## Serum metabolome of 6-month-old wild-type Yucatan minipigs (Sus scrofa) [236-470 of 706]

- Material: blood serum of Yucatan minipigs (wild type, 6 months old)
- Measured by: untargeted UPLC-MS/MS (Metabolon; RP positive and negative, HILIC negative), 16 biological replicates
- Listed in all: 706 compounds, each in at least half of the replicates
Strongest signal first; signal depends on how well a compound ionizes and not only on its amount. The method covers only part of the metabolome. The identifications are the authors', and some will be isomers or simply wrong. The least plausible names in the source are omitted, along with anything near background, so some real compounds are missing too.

- Indoleacetylglycine
- N,N-Dimethyl-Pro-Pro
- FA 20:2
- Glycohyocholic acid
- gamma-Glu-Leu
- Dodecanedioic acid
- PE P-18:0/20:4 (tentative)
- Arabitol or Xylitol
- Octadecenedioic acid
- Cystine
- 1-Ribosylimidazoleacetic acid (tentative)
- 4-Hydroxyphenyllactic acid
- 3-Methylhistidine
- SM 39:1;O2 (tentative)
- Homostachydrine (tentative)
- Mannonic acid (tentative)
- gamma-Glu-Val
- Guanosine
- Fumaric acid
- Indolelactic acid
- 5-Methylthioribose (tentative)
- N-Acetylarginine
- Tiglylglycine
- 3-Methylglutaconic acid
- Gluconic acid
- N-Acetylglutamic acid
- Phosphoethanolamine
- PE 18:0_18:1
- PC P-16:0/18:1 (tentative)
- N-Methylhydroxyproline (tentative)
- FA 20:1
- 3,4-Dihydroxybutyric acid
- LPE 18:2 (tentative)
- Methylguanidine
- MG 18:1
- Orotic acid
- PE 18:1_18:2 (tentative)
- N-Acetylaspartic acid
- FA 19:1
- N-Acetylglucosamine or N-Acetylgalactosamine
- PC P-16:0/20:4 (tentative)
- 2-Methylcitric acid or Homocitric acid
- 1-Methyladenosine
- PI 18:0_20:4
- 2-Oxoarginine (tentative)
- Pi-Methylimidazoleacetic acid
- 1-Methyl-5-imidazolelactic acid
- PE 16:0_20:4 (tentative)
- 2-Hydroxyglutaric acid
- CAR 4:0
- 2-Hydroxy-3-methylbutyric acid
- PE 16:0_18:1
- 5-Methyl-2'-deoxycytidine
- 1-Methylnicotinamide
- N-Methylpipecolic acid
- Cystathionine
- PE 16:0_18:2
- Hydrocinnamic acid
- 3-Hydroxyisovaleric acid
- Glycerol 3-phosphate
- 2-Hydroxypalmitic acid
- 3-Methylcrotonylglycine
- 4-Hydroxyphenylacetylglycine
- N-Acetylthreonine
- SM 18:2;O2/24:2 (tentative)
- Heme
- Salicylic acid
- Methylsuccinic acid
- S1P
- Dihydrouridine
- FA 22:4
- 4-Hydroxyhippuric acid
- Cinnamoylglycine
- gamma-Glu-Thr
- FA 22:5
- LPC 18:3 (tentative)
- N-Carboxymethylalanine
- Valeric acid
- 3-Amino-2-piperidone
- Phenol sulfate
- Cysteinylglycine disulfide (tentative)
- Capric acid
- S-Sulfocysteine
- Hydroxyasparagine (tentative)
- Thymidine
- 4-Acetamidobutanoic acid
- 4-Ethylphenol glucuronide
- 3-Hydroxyisovalerylcarnitine
- Ile-Hyp (tentative)
- 3-Hydroxybutyric acid
- LPA 18:2 (tentative)
- LPE 18:0
- 3-Aminoisobutyric acid
- PC P-16:0/16:0 (tentative)
- N-Acetyltaurine
- gamma-Glu-Tyr
- Uric acid
- Genistein glucuronide (tentative)
- Isohyodeoxycholic acid
- Octadecanedioic acid
- SM 18:1;O2/16:0;O (tentative)
- gamma-Glu-Phe
- DG 18:2_20:4 (tentative)
- S-Methylmethionine
- gamma-Glu-Ile (tentative)
- N6-Acetyllysine
- Imidazolelactic acid
- Suberic acid
- 2-Oxoadipic acid
- 4-Pyridoxic acid
- 6-Oxopiperidine-2-carboxylic acid
- Bilirubin
- N-Acetylneuraminic acid
- 4-Hydroxyglutamic acid
- Nonadecanoic acid
- Homocitrulline
- 7alpha-Hydroxy-3-oxo-4-cholestenoic acid
- LPE 20:4 (tentative)
- Pyridoxal
- SM 40:3;O2 (tentative)
- Murideoxycholic acid
- Glutaric acid
- DG 18:2_18:3 (tentative)
- 3-Methoxytyrosine
- Taurohyodeoxycholic acid
- Equol glucuronide
- Cysteine
- Maleic acid
- 16-Hydroxyhexadecanoic acid
- 2,3-Dihydroxyisovaleric acid
- Cer 38:1;O2 (tentative)
- S-Methylcysteine
- Uracil
- Caprylic acid
- HexCer 18:1;O2/16:0
- Deoxyuridine
- PE P-16:0/18:1 (tentative)
- N1-Acetylspermidine
- Cer 18:1;O2/18:0 (tentative)
- Imidazolepropionic acid
- Daidzein 7-O-glucuronide
- 1-Methylhistidine
- Pimelic acid
- PC 18:1_22:6 (tentative)
- Adipic acid
- 4-Guanidinobutanoic acid
- LPE 18:1
- Sphingosine
- 2-Hydroxydecanoic acid
- Guanidoacetic acid
- LPA 20:4
- Phenyllactic acid
- 9,10-DiHOME
- Leu-Hyp (tentative)
- Heptanoic acid
- PE 18:2_18:2 (tentative)
- Glycerophosphoethanolamine
- 2-Hydroxyadipic acid
- 2-Hydroxyoctanoic acid
- Indole-3-acetic acid
- Indole-3-carboxaldehyde
- DG 16:0_18:2 (tentative)
- Octadecadienedioic acid (tentative)
- Cholest-4-en-3-one
- 2-Hydroxynervonic acid (tentative)
- CAR 4:0;DC
- gamma-Glu-Met
- Oxindole
- Oxindolylalanine
- Sebacic acid
- Catechol glucuronide
- CAR 5:0
- SM 18:2;O2/23:1 (tentative)
- LPC P-16:0 (tentative)
- Isobutyrylglycine
- 2-Hydroxystearic acid
- 6-Hydroxyindole sulfate
- N1-Methyl-2-pyridone-5-carboxamide
- 2-Hydroxyisocaproic acid
- Cer 42:3;O2 (tentative)
- Dimethyl sulfone
- 2,3-Dihydroxy-2-methylbutanoic acid
- C-Glycosyltryptophan
- gamma-Glu-Glu
- FA 20:1;DC (tentative)
- Ascorbic acid 2-sulfate
- Linoleoylcholine (tentative)
- 12,13-DiHOME
- 5-Methylcytidine
- Putrescine
- Hercynine (tentative)
- CAR 6:0;DC
- Adenine
- gamma-Glu-His
- Glycerol
- 2-Hydroxycaproic acid
- PE P-16:0/18:2 (tentative)
- 5'-Methylthioadenosine
- EPA
- N-Acetylasparagine
- PC 14:0_16:0
- LPI 18:0
- SM 36:0;O2 (tentative)
- Lithocholic acid
- Tetradecanedioic acid
- Ferulylglycine
- 3-Indoleglyoxylic acid
- Phenyl glucuronide
- gamma-Tocopherol or beta-Tocopherol
- Docosahexaenoic acid
- Vanilloylglycine
- Hexadecanedioic acid
- Pro-Gly
- N-Glycolylneuraminic acid
- Spermidine
- 2-Hydroxy-3-methylpentanoic acid
- FA 16:1;DC (tentative)
- Succinylcarnitine
- Eicosanedioic acid
- N-Acetylputrescine
- 3-Hydroxybutyrylglycine (tentative)
- 2-Hydroxydecanedioic acid
- Arabinose
- beta-Hydroxyisovalerylglycine
- LPE P-18:0 (tentative)
- Cer 18:0;O2/16:0
- Anthranilic acid
- LPE 16:0
- 4-Vinylphenol sulfate
- N-Acetyltryptophan
- Indoxyl glucuronide
- Pimeloylcarnitine or 3-Methyladipoylcarnitine
- Catechol sulfate
- Erythritol
- Glycerophosphoglycerol